## PG 16:0_20:2

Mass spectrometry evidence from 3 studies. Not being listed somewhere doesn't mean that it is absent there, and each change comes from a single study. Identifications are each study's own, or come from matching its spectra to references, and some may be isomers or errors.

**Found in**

HEK293T cells (Homo sapiens)  1 study
heart (Mus musculus)  1 study
retina (Mus musculus)  1 study

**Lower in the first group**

oxygen-induced retinopathy vs normal development, postnatal day 12 [retinas of C57BL/6J mouse pups]: 1.7-fold (n=6)